== Neutral lipids and glycerolipids across DMSO, erastin, TOFA and TOFA-plus-erastin treatment in mouse embryonic fibroblasts (positive-mode lipidomics) ==

SV40 large T-immortalized mouse embryonic fibroblasts were exposed for 8 h to vehicle, the ferroptosis inducer erastin, the acetyl-CoA carboxylase inhibitor TOFA, or both drugs together. Erastin starves cells of cystine and glutathione, which promotes lipid peroxidation. TOFA blocks the first committed step of fatty acid synthesis, mimicking the inhibitory phosphorylation of acetyl-CoA carboxylase by AMPK. Positive-mode analysis mainly captures triacylglycerols, diacylglycerols and some ceramides and phospholipids.

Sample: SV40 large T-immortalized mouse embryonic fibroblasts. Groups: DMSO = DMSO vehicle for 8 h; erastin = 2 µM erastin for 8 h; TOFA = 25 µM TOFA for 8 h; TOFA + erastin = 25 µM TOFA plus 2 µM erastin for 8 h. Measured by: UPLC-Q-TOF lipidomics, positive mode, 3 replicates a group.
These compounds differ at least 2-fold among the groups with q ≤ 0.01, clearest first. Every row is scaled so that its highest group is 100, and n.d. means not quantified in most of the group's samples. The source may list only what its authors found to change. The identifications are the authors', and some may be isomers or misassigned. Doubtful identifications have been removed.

- TG 46:2  DMSO = 95, erastin = 100, TOFA = 12, TOFA + erastin = 15
- TG 52:5  DMSO = 80, erastin = 100, TOFA = 13, TOFA + erastin = 12
- TG 54:6  DMSO = 78, erastin = 100, TOFA = 16, TOFA + erastin = 14
- TG 46:1  DMSO = 66, erastin = 100, TOFA = 14, TOFA + erastin = 15
- TG 48:3  DMSO = 62, erastin = 100, TOFA = 15, TOFA + erastin = 17
- DG 32:1  DMSO = 100, erastin = 72, TOFA = 17, TOFA + erastin = 14
- TG 48:2  DMSO = 71, erastin = 100, TOFA = 15, TOFA + erastin = 15
- TG 50:3  DMSO = 73, erastin = 100, TOFA = 17, TOFA + erastin = 15
- TG 60:11  DMSO = 88, erastin = 100, TOFA = 15, TOFA + erastin = 21
- DG 32:0  DMSO = 78, erastin = 100, TOFA = 24, TOFA + erastin = 22
- TG 56:8  DMSO = 79, erastin = 100, TOFA = 18, TOFA + erastin = 19
- TG 52:4  DMSO = 70, erastin = 100, TOFA = 17, TOFA + erastin = 16
- TG 56:7  DMSO = 85, erastin = 100, TOFA = 19, TOFA + erastin = 22
- PG 16:0_18:1  DMSO = 100, erastin = 90, TOFA = 29, TOFA + erastin = 29
- TG 54:5  DMSO = 66, erastin = 100, TOFA = 23, TOFA + erastin = 20
- DG 34:1  DMSO = 100, erastin = 77, TOFA = 25, TOFA + erastin = 25
- TG 50:2  DMSO = 76, erastin = 100, TOFA = 29, TOFA + erastin = 25
- DG 36:2  DMSO = 100, erastin = 83, TOFA = 32, TOFA + erastin = 32
- TG 56:6  DMSO = 85, erastin = 100, TOFA = 29, TOFA + erastin = 28
- PC 32:2  DMSO = 100, erastin = 91, TOFA = 37, TOFA + erastin = 41
- TG 52:3  DMSO = 76, erastin = 100, TOFA = 32, TOFA + erastin = 28
- TG 54:4  DMSO = 82, erastin = 100, TOFA = 37, TOFA + erastin = 36
- DG 36:1  DMSO = 100, erastin = 86, TOFA = 47, TOFA + erastin = 42
- PE P-16:0_22:6  DMSO = 100, erastin = 86, TOFA = 48, TOFA + erastin = 49
- Cer 18:1;O2/24:0  DMSO = 60, erastin = 100, TOFA = 36, TOFA + erastin = 37
- TG 50:1  DMSO = 68, erastin = 100, TOFA = 40, TOFA + erastin = 34
- LPE 16:0  DMSO = 45, erastin = 46, TOFA = 100, TOFA + erastin = 80
- TG 52:2  DMSO = 75, erastin = 100, TOFA = 43, TOFA + erastin = 36
- TG 58:7  DMSO = 95, erastin = 100, TOFA = 42, TOFA + erastin = 39
- TG 54:3  DMSO = 82, erastin = 100, TOFA = 51, TOFA + erastin = 43

Most triacylglycerol and diacylglycerol species are several-fold lower in both TOFA-treated groups than in the DMSO or erastin groups. Many fall to a fifth or less of their peak level, consistent with reduced supply of newly made fatty acids. LPE 16:0 is one of the few rows that peaks with TOFA.